# Small molecules in Thitarodes xiaojinensis ghost moth larvae infected with Ophiocordyceps sinensis at the moment of mummification

Ophiocordyceps sinensis is an insect-pathogenic fungus that infects soil-dwelling ghost moth larvae. After a long period of coexistence, the infected host becomes mummified and the fungus goes on to form the fruiting body known as Chinese cordyceps. Laboratory-reared larvae were infected at the fifth instar by pricking with a fungal blastospore suspension. Whole larvae were collected at the moment mummification began, extracted in methanol and profiled by reverse-phase LC-MS in positive ion mode.

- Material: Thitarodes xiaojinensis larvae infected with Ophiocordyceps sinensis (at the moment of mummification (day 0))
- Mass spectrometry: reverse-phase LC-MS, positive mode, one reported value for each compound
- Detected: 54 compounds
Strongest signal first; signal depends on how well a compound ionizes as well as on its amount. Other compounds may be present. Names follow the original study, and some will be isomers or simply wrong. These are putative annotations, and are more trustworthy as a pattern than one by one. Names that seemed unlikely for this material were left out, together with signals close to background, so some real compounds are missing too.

Tyrosine; Glutamine; 5'-Methylthioadenosine; Ergothioneine; Methionine; Riboflavin; Uracil; CAR 4:0; Hercynine; CAR 3:0; Ornithine; DOPA; Nicotinamide; Proline; Sphingosine; CAR 16:0; Phosphocholine; CAR 2:0; Inosine; Uridine; Guanine; Asparagine; UDP-N-acetylgalactosamine; Sphinganine; Thiamine; Choline.
GMP; Glycerol; Pyridoxal; Nicotinic acid; Glucosamine; Biotin; Glycerophosphocholine; Citric acid; Carnitine; LPC 16:0; Glucose 6-phosphate; 1-Methyladenosine; Aspartic acid; Deoxyguanosine; CDP-choline; 6-Phosphogluconic acid; Glutathione disulfide; Guanosine; Dopamine; N-Acetylaspartic acid; 3-Hydroxykynurenine; Tyramine; Pyridoxine; cis-Aconitic acid; Kynurenic acid; ADP-ribose.
20-Hydroxyecdysone; UDP.

Ergothioneine and its precursor hercynine rank high; animals do not make these compounds but fungi do, so they most likely come from the fungus growing in the host. Tyrosine and DOPA, precursors for insect cuticle tanning and melanin, are also prominent, and the moulting hormone 20-hydroxyecdysone is detected at low levels. Because whole larvae were sampled, the profile mixes host tissues, gut contents and fungal cells.